## Lipids detected in human WHO grade I meningioma tissue by negative-mode LC-MS

Meningiomas are tumours of the brain and spinal cord coverings, and grade I tumours are the benign form in the World Health Organization scheme. Flash-frozen resected tumours were profiled by reversed-phase LC–high-resolution MS in negative ion mode. This mode suits polar membrane lipids such as phospholipids, sphingomyelins and ceramides.

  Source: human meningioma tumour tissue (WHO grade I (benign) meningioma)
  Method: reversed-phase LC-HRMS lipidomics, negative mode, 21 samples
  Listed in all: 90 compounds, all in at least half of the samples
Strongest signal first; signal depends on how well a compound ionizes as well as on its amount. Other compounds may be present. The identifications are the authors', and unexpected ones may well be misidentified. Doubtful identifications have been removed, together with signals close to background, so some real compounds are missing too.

| rank | compound | detected in |
| --- | --- | --- |
| 1 | PC 16:0_18:1 | 21/21 |
| 2 | PE P-16:0/18:1 | 21/21 |
| 3 | PE P-16:0/20:4 | 21/21 |
| 4 | SM 18:1;O2/16:0 | 21/21 |
| 5 | SM 18:1;O2/24:1 | 21/21 |
| 6 | PC 16:0_18:2 | 21/21 |
| 7 | PE P-18:0/20:4 | 21/21 |
| 8 | PE 18:0_20:4 | 21/21 |
| 9 | PC 16:0_20:4 | 21/21 |
| 10 | PC 18:1_18:1 | 21/21 |
| 11 | PC 18:0_18:1 | 21/21 |
| 12 | PE 18:0_18:1 | 21/21 |
| 13 | SM 18:1;O2/24:0 | 21/21 |
| 14 | PE P-18:1/20:4 | 21/21 |
| 15 | PC 18:0_20:4 | 21/21 |
| 16 | SM 18:1;O2/22:0 | 21/21 |
| 17 | PE 16:0_18:1 | 21/21 |
| 18 | PE P-18:0/18:1 | 21/21 |
| 19 | PI 18:0_20:4 | 21/21 |
| 20 | PC 16:0_20:3 | 21/21 |
| 21 | PS 18:0_18:1 | 21/21 |
| 22 | SM 18:1;O2/18:0 | 21/21 |
| 23 | PE P-18:1/18:1 | 21/21 |
| 24 | PE 18:0_18:2 | 21/21 |
| 25 | PC 16:0_16:1 | 21/21 |
| 26 | Cer 18:1;O2/24:1 | 21/21 |
| 27 | PE 16:0_20:4 | 21/21 |
| 28 | PC 18:1_20:4 | 21/21 |
| 29 | PE P-16:0/22:6 | 21/21 |
| 30 | PE 18:1_20:4 | 21/21 |
| 31 | Cer 18:1;O2/16:0 | 21/21 |
| 32 | PC 14:0_16:0 | 21/21 |
| 33 | PC 16:0_18:0 | 21/21 |
| 34 | PE 18:0_20:3 | 21/21 |
| 35 | PC 18:0_20:3 | 21/21 |
| 36 | Cer 18:1;O2/24:0 | 21/21 |
| 37 | PE 16:0_18:2 | 21/21 |
| 38 | PE 18:1_18:2 | 21/21 |
| 39 | PE P-18:0/22:6 | 21/21 |
| 40 | PE P-16:0/18:2 | 21/21 |
| 41 | PE P-18:0/22:5 | 21/21 |
| 42 | PE P-16:0/20:3 | 21/21 |
| 43 | Cer 18:1;O2/22:0 | 21/21 |
| 44 | LPC 16:0 | 21/21 |
| 45 | PC 18:2_18:2 | 21/21 |
| 46 | PE 18:0_22:4 | 21/21 |
| 47 | LPC 18:1 | 21/21 |
| 48 | PC 16:0_22:6 | 21/21 |
| 49 | PE P-18:0/20:3 | 21/21 |
| 50 | PE 18:0_22:6 | 21/21 |
| 51 | LPE 20:4 | 21/21 |
| 52 | PC O-16:0/20:4 | 21/21 |
| 53 | PE 16:0_22:6 | 21/21 |
| 54 | PS 16:0_18:1 | 21/21 |
| 55 | LPE 18:1 | 21/21 |
| 56 | Cer 18:1;O2/18:0 | 21/21 |
| 57 | PS 18:0_20:4 | 21/21 |
| 58 | LPE 18:0 | 21/21 |
| 59 | PC O-16:0/16:0 | 21/21 |
| 60 | Cer 18:0;O2/16:0 | 21/21 |
| 61 | PI 16:0_20:4 | 21/21 |
| 62 | LPE P-16:0 | 21/21 |
| 63 | PI 18:0_20:3 | 21/21 |
| 64 | PE P-18:1/22:6 | 21/21 |
| 65 | LPC 18:0 | 21/21 |
| 66 | PI 18:1_20:4 | 21/21 |
| 67 | PS 18:0_18:2 | 21/21 |
| 68 | PI 16:0_18:1 | 21/21 |
| 69 | PE 18:0_22:5 | 21/21 |
| 70 | LPC 18:2 | 21/21 |
| 71 | LPC 20:4 | 21/21 |
| 72 | LPE P-18:0 | 21/21 |
| 73 | PI 18:0_18:2 | 21/21 |
| 74 | PC 18:0_22:4 | 21/21 |
| 75 | Cer 18:1;O2/20:0 | 21/21 |
| 76 | HexCer 18:1;O2/24:1 | 21/21 |
| 77 | PC O-18:0/20:4 | 21/21 |
| 78 | PI 18:0_18:1 | 21/21 |
| 79 | PS 18:0_22:6 | 21/21 |
| 80 | PE 18:1_22:6 | 21/21 |
| 81 | LPE P-18:1 | 21/21 |
| 82 | HexCer 18:1;O2/22:0 | 21/21 |
| 83 | LPE 16:0 | 21/21 |
| 84 | PI 16:0_20:3 | 21/21 |
| 85 | PC O-16:0/18:2 | 21/21 |
| 86 | PC 18:1_22:6 | 21/21 |
| 87 | LPE 18:2 | 21/21 |
| 88 | HexCer 18:1;O2/16:0 | 21/21 |
| 89 | PE 16:0_20:3 | 21/21 |
| 90 | LPC 16:1 | 20/21 |

Phosphatidylcholine PC 16:0_18:1 is the strongest signal. It is followed by a strong set of ethanolamine plasmalogens (PE P-16:0/18:1, PE P-16:0/20:4, PE P-18:0/20:4) and sphingomyelins with 16:0 and 24:1 acyl chains. Ceramides, the phosphatidylinositol PI 18:0_20:4 and hexosylceramides appear at lower levels.